== Metabolite changes in Nongken 58 rice grains between 28 and 42 days after flowering (LC-MS, negative mode) ==

Whole developing grains of the japonica rice cultivar Nongken 58 were harvested from field-grown plants at 28 and 42 days after flowering, freeze-dried and extracted with methanol. By 28 days, starch and protein reserves are largely laid down. The interval to 42 days corresponds to the dormancy stage, after desiccation. Metabolites were profiled by reverse-phase liquid chromatography with negative-mode electrospray mass spectrometry.

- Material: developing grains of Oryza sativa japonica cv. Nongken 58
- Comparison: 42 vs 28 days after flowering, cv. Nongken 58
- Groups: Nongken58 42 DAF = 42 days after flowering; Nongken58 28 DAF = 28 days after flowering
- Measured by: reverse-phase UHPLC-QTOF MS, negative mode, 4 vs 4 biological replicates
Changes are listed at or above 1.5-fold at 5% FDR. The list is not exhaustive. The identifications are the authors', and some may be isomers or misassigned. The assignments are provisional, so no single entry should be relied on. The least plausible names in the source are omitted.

Of 61 compounds compared, 6 were higher and 6 lower in “Nongken58 42 DAF” than in “Nongken58 28 DAF”.

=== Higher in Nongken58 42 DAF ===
- Glutamine	2x, 4/4 agree
- Tyrosine	2x, 4/4 agree
- 13-HODE or 9-HODE	1.9x, 4/4 agree
- Phenylalanine	1.8x, 4/4 agree
- Tricin 7-O-(6''-sinapoyl)glucoside	1.8x, 4/4 agree
- Aspartic acid	1.7x, 4/4 agree

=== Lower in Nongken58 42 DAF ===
- 1-O-Feruloylglucose	1.9x, 4/4 agree
- Apigenin C-pentoside	1.9x, 4/4 agree
- Salicylic acid 2-O-glucoside	1.8x, 4/4 agree
- Malic acid	1.6x, 4/4 agree
- N-Acetylglutamic acid	1.6x, 4/4 agree
- Sinapic acid	1.6x, 4/4 agree

Several free amino acids are higher at 42 days, including glutamine, tyrosine, phenylalanine and aspartic acid. Some phenolic conjugates, such as 1-O-feruloylglucose and salicylic acid 2-O-glucoside, are lower, along with malic acid and N-acetylglutamic acid. Because the annotations rest on library matching in an untargeted survey, individual identities should be treated with some caution.